# Ribose 5-phosphate

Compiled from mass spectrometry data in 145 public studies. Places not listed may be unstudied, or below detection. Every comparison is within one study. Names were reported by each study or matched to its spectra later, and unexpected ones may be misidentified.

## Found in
- liver (Mus musculus): 13 studies
- heart (Mus musculus): 4 studies
- cultured cells (Staphylococcus aureus): 4 studies
- cultured cells (Escherichia coli): 3 studies
- hippocampus (Mus musculus): 3 studies
- brain (Mus musculus): 3 studies
- cultured cells (Saccharomyces cerevisiae): 3 studies
- cultured cells (Chlamydomonas reinhardtii): 2 studies
- saliva (Homo sapiens): 2 studies
- intestinal contents (Larimichthys crocea): 2 studies
- bone marrow-derived dendritic cells (Mus musculus): 2 studies
- feces (Mus musculus): 2 studies
- kidney (Mus musculus): 2 studies
- esophagus (Rattus norvegicus): 2 studies
- bloodstream form (Trypanosoma brucei): 2 studies
- liver (Aquarana catesbeiana): 1 study
- cell suspension culture (Arabidopsis thaliana): 1 study
- leaf (Arabidopsis thaliana): 1 study
- cultured cells (Bacillus siamensis): 1 study
- brain (Bombus terrestris): 1 study
- liver (Bos grunniens): 1 study
- jejunum (Bos grunniens): 1 study
- jejunum (Bos grunniens with Escherichia coli): 1 study
- jejunum (Bos grunniens with Escherichia coli with Pediococcus pentosaceus): 1 study
- mammary gland (Bos taurus): 1 study
- mesophyll cells (Brassica napus): 1 study
- leaf (Camelina sativa): 1 study
- cultured cells (Candida glabrata): 1 study
- cultured cells (Candidatus Fonsibacter ubiquis): 1 study
- antler tip mesenchyme (Cervus nippon): 1 study
- cultured cells (Chaetoceros affinis): 1 study
- cultured cells (Chlorella sp.): 1 study
- cultured cells (Comamonas testosteroni): 1 study
- intestinal contents (Cyprinus carpio): 1 study
- whole body (Drosophila melanogaster): 1 study
- liver (Eleutheronema tetradactylum): 1 study
- hepatopancreas (Eriocheir sinensis): 1 study
- mycelium (Fusarium oxysporum): 1 study
- cecum (Gallus gallus): 1 study
- subcutaneous adipose tissue (Gallus gallus domesticus): 1 study
- cultured cells (Gephyrocapsa oceanica): 1 study
- trophozoites (Giardia duodenalis): 1 study
- trophozoites (Giardia duodenalis with Giardia lamblia virus): 1 study
- cultured cells (Helicobacter pylori): 1 study
- HCCLM3 cells (Homo sapiens): 1 study
- myometrium (Homo sapiens): 1 study
- carotid atherosclerotic plaque (Homo sapiens): 1 study
- vagina (Homo sapiens): 1 study
- H1792 cells (Homo sapiens): 1 study
- HK-2 cells (Homo sapiens): 1 study
- U2OS cells (Homo sapiens): 1 study
- engineered heart tissue (Homo sapiens): 1 study
- A549 cells (Homo sapiens): 1 study
- HEK293 cells (Homo sapiens): 1 study
- diabetic foot ulcer (Homo sapiens with Staphylococcus aureus): 1 study
- AGS cells (Homo sapiens): 1 study
- CD14+ monocytes (Homo sapiens): 1 study
- biliary organoids (Homo sapiens): 1 study
- feces (Homo sapiens): 1 study
- SH-SY5Y cells (Homo sapiens): 1 study
- A2780/DDP cells (Homo sapiens): 1 study
- iPSC-derived neurons (Homo sapiens): 1 study
- H1975 cells (Homo sapiens): 1 study
- Ramos cells (Homo sapiens): 1 study
- leukocytes (Homo sapiens): 1 study
- U-87 MG cells (Homo sapiens): 1 study
- U-373MG cells (Homo sapiens): 1 study
- MIA PaCa-2 cells (Homo sapiens): 1 study
- HSC-3 cells (Homo sapiens): 1 study
- skeletal muscle (Homo sapiens): 1 study
- small cell lung cancer cells (Homo sapiens): 1 study
- xenograft tumor (Homo sapiens with Mus musculus): 1 study
- glioblastoma xenograft (Homo sapiens with Mus musculus): 1 study
- MDA-MB-231 cells (Homo sapiens): 1 study
- neuroepithelial stem cells (Homo sapiens): 1 study
- Jurkat cells (Homo sapiens): 1 study
- MOLT-16 cells (Homo sapiens): 1 study
- blood serum (Homo sapiens): 1 study
- cultured cells (Klebsiella pneumoniae): 1 study
- cultured cells (Lactiplantibacillus plantarum): 1 study
- promastigotes (Leishmania lainsoni): 1 study
- axenic amastigotes (Leishmania lainsoni): 1 study
- anterior insular cortex (Macaca fascicularis): 1 study
- parietal cortex (Macaca fascicularis): 1 study
- primary visual cortex (Macaca fascicularis): 1 study
- sperm (Mus musculus): 1 study
- RAW264.7 cells (Mus musculus): 1 study
- tumor-associated macrophages (Mus musculus): 1 study
- MPC-5 cells (Mus musculus): 1 study
- heart left ventricle (Mus musculus): 1 study
- colon (Mus musculus): 1 study
- gastrocnemius muscle (Mus musculus): 1 study
- intestine (Mus musculus): 1 study
- blood serum (Mus musculus): 1 study
- liver tumor (Mus musculus): 1 study
- proximal tubular epithelial cells (Mus musculus): 1 study
- J2 macrophages (Mus musculus): 1 study
- J2 macrophages (Mus musculus with Cowpox virus): 1 study
- gut contents (Mus musculus): 1 study
- NIH-3T3 cells (Mus musculus): 1 study
- embryonic stem cells (Mus musculus): 1 study
- embryonic fibroblasts (Mus musculus): 1 study
- induced renal tubular epithelial cells (Mus musculus): 1 study
- mIMCD-3 cells (Mus musculus): 1 study
- bone marrow-derived macrophages (Mus musculus): 1 study
- macrophages (Mus musculus): 1 study
- striatum (Mus musculus): 1 study
- quadriceps muscle (Mus musculus): 1 study
- longissimus dorsi muscle (Ovis aries): 1 study
- cultured cells (Pelagibacterales bacterium LSUCC0261): 1 study
- mycelium (Penicillium italicum): 1 study
- cultured cells (Prymnesium polylepis): 1 study
- cultured cells (Pseudomonas aeruginosa): 1 study
- kidney (Rattus norvegicus): 1 study
- myocardium (Rattus norvegicus): 1 study
- cultured cells (Salmonella enterica): 1 study
- intestine (Seriola dumerili): 1 study
- leaf (Solanum habrochaites): 1 study
- glandular trichome (Solanum habrochaites): 1 study
- leaf (Solanum lycopersicum): 1 study
- glandular trichome (Solanum lycopersicum): 1 study
- cultured cells (Streptococcus pneumoniae): 1 study
- cultured cells (Streptococcus pyogenes): 1 study
- cultured cells (Streptomyces clavuligerus): 1 study
- embryo (Strongylocentrotus purpuratus): 1 study
- biceps femoris muscle (Sus scrofa): 1 study
- cultured cells (Vibrio harveyi): 1 study
- cultured cells (microbial community): 1 study

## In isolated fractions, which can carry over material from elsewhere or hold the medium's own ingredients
- leaf surface, surface wash (Arabidopsis thaliana): 1 study
- cell lysate, cell extract (Escherichia coli): 1 study
- SNU-368 cells, cytosol (Homo sapiens): 1 study
- cultured cells, culture medium (Lacticaseibacillus rhamnosus): 1 study
- cultured cells, culture medium (Lactiplantibacillus plantarum): 1 study

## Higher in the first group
- potassium antimonyl tartrate (48 h) vs untreated exponential phase, axenic amastigotes [axenic amastigotes of Leishmania lainsoni EGFP clone]: 6.4-fold (n=4)
- LPS (6 h) vs none, both IFN-γ-primed [bone marrow-derived macrophages from male C57BL/6 mice, differentiated with L929-conditioned medium]: 7.5-fold (n=4)
- immune complexes plus LPS vs immune complexes alone [bone marrow-derived macrophages from male C57BL/6 mice, differentiated with L929-conditioned medium]: 2.6-fold (n=4)
- uric acid (6400 µmol/L, 48 h) vs MRS medium alone [conditioned MRS medium of Lacticaseibacillus rhamnosus M2b cultures]: 1.7-fold (n=6)
- Scytosiphon lomentaria polysaccharides vs untreated [Vibrio harveyi cells]: 130-fold (n=6)
- vip1-1 mutant vs wild type, normal light [Chlamydomonas reinhardtii cells]: 2.4-fold (n=4)
- vip1-1 mutant vs wild type, both under high light [Chlamydomonas reinhardtii cells]: 2.1-fold (n=4)
- nitrogen stress vs nutrient replete [cultured cells of the haptophyte Prymnesium (Chrysochromulina) polylepis CCMP1757]: 3-fold (n=3)
- phosphorus stress vs nutrient replete [cultured cells of the haptophyte Prymnesium (Chrysochromulina) polylepis CCMP1757]: 2.2-fold (n=3)
- strain KPC2 vs strain AJ218, both in RPMI 1640 medium [cells of Klebsiella pneumoniae clinical isolate KPC2 vs cells of Klebsiella pneumoniae clinical isolate AJ218]: 1.8-fold (n=6)
- drought (15–20% soil water content) vs well-watered, same accessions [leaves of young glasshouse-grown Camelina sativa plants from a diversity panel of accessions]: 2.2-fold (n=34)
- NAMPT inhibitor FK866 (48 h) vs untreated [human small cell lung cancer cell lines (87-5, NCI-H209, Lu-139, MS-1)]: 2.6-fold (n=4)
- TFAM knockdown vs control [cytosolic fraction of human SNU-368 hepatocellular carcinoma cells]: 24-fold (n=6)
- TFAM knockdown vs control [mitochondria isolated from human SNU-368 hepatocellular carcinoma cells]: 3.4-fold (n=6)
- Giardiavirus-infected vs GLV-free WB trophozoites [Giardia duodenalis trophozoites]: 3-fold (n=3)

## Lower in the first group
- M-CSF vs GM-CSF differentiation (7 days) [bone marrow-derived macrophages of C57BL/6J mice]: 4.5-fold (n=6)
- DSS-induced colitis vs healthy control [colon tissue of male C57BL/6 mice]: 4.4-fold (n=6)
- 14-day nutrient starvation vs 24 h growth, wild type [Chlamydomonas reinhardtii cells]: 2.8-fold (n=5)
- 14-day nutrient starvation vs 24 h growth, vip1-1 mutant [Chlamydomonas reinhardtii cells]: 5.1-fold (n=5)
- human serum vs RPMI medium [Staphylococcus aureus strain BPH2900 cells]: 1.8-fold (n=6)
- pooled human serum (2 h) vs RPMI 1640 medium, strain AJ218 [cells of Klebsiella pneumoniae clinical isolate AJ218]: 1.7-fold (n=6)
- pooled human serum (2 h) vs RPMI 1640 medium, strain KPC2 [cells of Klebsiella pneumoniae clinical isolate KPC2]: 4.3-fold (n=6)
- tylosin-selected macrolide-resistant strain vs sensitive parent strain [Streptococcus suis ATCC 700794 cells grown in Todd-Hewitt broth to exponential phase]: 4-fold (n=6)
- myocardial ischemia-reperfusion (infarct border zone) vs sham [left ventricular myocardium of male C57BL/6J mice]: 2.4-fold (n=8)
- glucose deprivation (14 h) vs high glucose [human HSC-3 oral squamous cell carcinoma cells]: 2.2-fold (n=5)
- Pgk1 knockout vs control [mouse MPC-5 podocyte cells]: 2.4-fold (n=3)
- stationary phase vs exponential phase, promastigotes [promastigotes of Leishmania lainsoni EGFP clone]: 2.8-fold (n=4)
- BCR knockout vs wild type, both with oligomycin (1 µM overnight) [human Ramos Burkitt lymphoma cells]: 1.9-fold (n=4)
- LPS (100 ng/ml, 24 h) vs untreated [polar metabolite extracts of mouse RAW 264.7 macrophage cells]: 2.2-fold (n=3)
- water deficit (2 h air desiccation) vs unstressed control [whole 11-day-old Arabidopsis thaliana Col-0 seedlings grown on agar plates]: 2.1-fold (n=3)
- 2-day recovery after heat vs unstressed control [whole 11-day-old Arabidopsis thaliana Col-0 seedlings grown on agar plates]: 1.8-fold (n=3)